# Polar metabolites of natural mixed forage from a non-saline alpine pasture in Qinghai (HILIC, positive ion mode)

Mixed natural forage was mown from small quadrats in late summer on a non-saline alpine pasture in Haiyan County, Qinghai, at about 3,100 m. The material is a community of about twenty grass and herb species grazed by Tibetan sheep. Polar metabolites were extracted in methanol, acetonitrile and water and profiled by hydrophilic interaction chromatography and mass spectrometry in positive ion mode.

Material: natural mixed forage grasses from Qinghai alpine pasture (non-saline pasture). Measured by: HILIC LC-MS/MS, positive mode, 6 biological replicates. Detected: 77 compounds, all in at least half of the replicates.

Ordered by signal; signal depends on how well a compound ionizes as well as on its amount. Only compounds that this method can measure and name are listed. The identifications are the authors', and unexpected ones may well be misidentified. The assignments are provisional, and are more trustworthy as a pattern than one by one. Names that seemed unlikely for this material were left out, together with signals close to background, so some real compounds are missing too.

  Betaine
  Trigonelline
  Adenine
  Choline
  Adenosine
  Pheophorbide A
  Glutamine
  LPC 16:0
  DG 18:3_18:3
  Schaftoside
  Pro-Leu
  GABA
  5'-Methylthioadenosine
  Nicotinic acid
  Thymine
  Leucine
  LPC 18:3
  Cytosine
  Stachydrine
  Leu-Val
  Proline
  Luteolin 7-glucoside
  MG 18:2
  MG 18:3
  Phytosphingosine
  PC 18:3_18:3
  Pyridoxal
  Methionine sulfoxide
  Glutamic acid
  Phe-Pro
  Nicotinamide
  Histidine
  Leu-Leu
  Leu-Glu
  LPC 18:0
  Coumaric acid O-glucoside
  MG 16:0
  LPC 18:1
  Lys-Leu
  Phenylalanine
  N2-Acetylornithine
  Leu-Phe
  beta-Sitosterol
  Threonine
  trans-Zeatin riboside
  Agmatine
  Lys-Pro
  Alanine
  Cinnamic acid
  Ile-Ala
  Pro-Ala
  Uracil
  Aspartic acid
  Leu-Ser
  Asparagine
  Lys-Val
  Jasmonic acid
  Ala-Pro
  Isorhamnetin
  Lys-Gln
  PE 16:0_18:2
  Arginine
  Lys-Tyr
  Ile-Met
  Ile-Asn
  Phe-Ala
  Stachyose
  Ala-Val
  Ile-Asp
  Chlorogenic acid
  Pro-Val
  Allantoic acid
  Hyperoside
  Lys-Phe
  Vitexin
  NAD+
  Pipecolic acid

Glycine betaine, an osmoprotectant made by many grasses and herbs, ranks first, followed by trigonelline, adenine and choline. Pheophorbide A is a chlorophyll breakdown product and can form during handling of leaf tissue. Many short dipeptides are detected; they most likely come from protein turnover.